# Small molecules detected in feces of adolescents (positive-ion LC-MS)

Stool was collected from 12–15-year-old schoolchildren who were healthy, had dental caries with obesity, or had caries, obesity and a psychological disorder. Methanol extracts were analysed by untargeted reverse-phase LC-MS in positive-ion mode. The list covers names detected across all groups taken together, with no amounts. Fecal metabolites come from diet, the host and the gut microbiota.

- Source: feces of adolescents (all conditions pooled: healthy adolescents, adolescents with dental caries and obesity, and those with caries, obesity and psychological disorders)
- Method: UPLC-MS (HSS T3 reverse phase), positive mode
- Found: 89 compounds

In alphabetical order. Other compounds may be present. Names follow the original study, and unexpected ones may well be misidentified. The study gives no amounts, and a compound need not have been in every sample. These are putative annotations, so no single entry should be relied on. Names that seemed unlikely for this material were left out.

- 1,2,3,4-Tetrahydro-beta-carboline-3-carboxylic acid
- 1-Methylxanthine
- 12,13-DiHOME
- 3-Methylhistidine
- 5'-Methylthioadenosine
- 5-Hydroxylysine
- Adenine
- Adenosine
- Agmatine
- Ala-Leu
- Ala-Phe
- Ala-Pro
- Arg-Leu
- Arginine
- Cadaverine
- CAR 10:0
- CAR 12:0
- CAR 14:0
- CAR 16:0
- CAR 18:0
- CAR 18:1
- CAR 18:2
- CAR 8:0
- Cholesterol
- Deoxycarnitine
- Deoxycholic acid
- Dihydrodaidzein
- Gln-Ile
- Gln-Leu
- Gln-Met
- Gln-Phe
- Glu-Ile
- Glu-Phe
- Glu-Pro
- Gly-Leu
- Gly-Phe
- Gly-Tyr
- Gly-Val
- His-Ile
- His-Val
- Histidine
- Hypoxanthine
- Ile-Ile
- Ile-Lys
- Ile-Ser
- Ile-Thr
- Ile-Tyr
- Imidazolepropionic acid
- Indole-3-acetic acid
- Indole-3-propionic acid
- Leu-Glu
- Leu-Leu
- Leu-Pro
- Leu-Tyr
- LPC 16:0
- LPC 18:1
- LPC 18:2
- LPE 16:0
- Lys-Ala
- Lys-Val
- Lysine
- Met-Ala
- Met-Leu
- Met-Thr
- Methionine
- MG 14:0
- MG 18:2
- N-Acetylcadaverine
- N-Acetylglutamic acid
- N-Acetylhistamine
- N-Acetylphenylalanine
- N-Acetylputrescine
- N-Acetyltryptophan
- N1-Acetylspermidine
- N6-Acetyllysine
- Phe-Ile
- Phe-Val
- Pipecolic acid
- Putrescine
- Pyroglutamic acid
- Riboflavin
- Spermidine
- Sphinganine
- Sphingosine
- Tryptophan
- Tyr-Leu
- Tyrosine
- Uracil
- Val-Leu

A series of acylcarnitines from C8 to C18 and several lysophospholipids are reported alongside amino acids and many dipeptides. Products of gut bacteria are well represented, including indole-3-propionic acid, imidazolepropionic acid, deoxycholic acid, cadaverine and the soy isoflavone metabolite dihydrodaidzein.